## Tomatidine

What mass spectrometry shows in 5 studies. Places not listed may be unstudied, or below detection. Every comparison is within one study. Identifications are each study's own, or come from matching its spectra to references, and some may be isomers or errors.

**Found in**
liver (Mus musculus); 1 study
fruit (Solanum lycopersicum); 1 study
root tip (Solanum lycopersicum); 1 study
leaf (Solanum lycopersicum with Phytophthora infestans); 1 study
rhizosphere soil (microbial community with Solanum lycopersicum); 1 study
rhizosphere soil (microbial community with Solanum lycopersicum with Ralstonia solanacearum); 1 study

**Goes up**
rhizosphere soil of tomato (Solanum lycopersicum) plants | Ralstonia solanacearum inoculated vs uninoculated, both at 25 °C | 2.1-fold (n=6)
rhizosphere soil of tomato (Solanum lycopersicum) plants | Ralstonia solanacearum inoculated vs uninoculated, both at 35 °C | 4.2-fold (n=6)